# Retinal neutral lipid changes at postnatal day 15 in the mouse oxygen-induced retinopathy model

Pups breathed 75% oxygen from postnatal day 7 to 12 and were then returned to room air. This leads to retinal hypoxia and the onset of pathological neovascularization. Their retinas were collected at postnatal day 15 and compared with those of age-matched room-air controls, using positive-mode reverse-phase LC-MS to measure neutral lipids.

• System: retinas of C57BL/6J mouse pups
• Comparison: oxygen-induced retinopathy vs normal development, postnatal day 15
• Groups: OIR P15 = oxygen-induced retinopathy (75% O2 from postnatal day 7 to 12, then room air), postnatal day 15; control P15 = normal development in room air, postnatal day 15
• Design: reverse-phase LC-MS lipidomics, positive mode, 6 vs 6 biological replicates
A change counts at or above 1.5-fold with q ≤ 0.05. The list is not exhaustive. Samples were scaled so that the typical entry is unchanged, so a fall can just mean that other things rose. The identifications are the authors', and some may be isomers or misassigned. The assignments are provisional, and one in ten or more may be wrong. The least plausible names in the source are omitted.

Of 73 compounds compared, 7 were higher and 5 lower in “OIR P15” than in “control P15”.

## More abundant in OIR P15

| Name | Fold change | Same direction in | q |
| --- | --- | --- | --- |
| TG 16:0_18:2_18:2 | 1.7× | 6/6 | 3e-05 |
| TG 16:0_16:1_18:1 | 1.6× | 6/6 | 5e-06 |
| TG 16:1_16:1_18:1 or TG 16:0_16:1_18:2 | 1.6× | 6/6 | 1e-05 |
| TG 16:0_18:1_18:1 | 1.6× | 6/6 | 3e-06 |
| TG 16:0_18:1_18:2 | 1.5× | 6/6 | 4e-05 |
| TG 16:0_18:2_18:3 | 1.5× | 6/6 | 7e-06 |
| TG 16:0_16:0_18:1 | 1.5× | 6/6 | 2e-05 |

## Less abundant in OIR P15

| Metabolite | Fold change | Same direction in | q |
| --- | --- | --- | --- |
| CE 22:6 | 2.4× | 6/6 | 3e-06 |
| CE 20:3 | 2.1× | 6/6 | 4e-05 |
| CE 22:4 | 1.7× | 6/6 | 0.0003 |
| CE 22:5 | 1.6× | 6/6 | 5e-05 |
| DG 18:0_22:6 | 1.5× | 6/6 | 2e-05 |

Triacylglycerols built mainly from 16:0, 18:1 and 18:2 chains are higher in retinopathy retinas. Cholesteryl esters of polyunsaturated fatty acids (22:6, 20:3, 22:4, 22:5) are lower. The triacylglycerol rise continues at postnatal day 17 and is not seen in younger retinopathy retinas.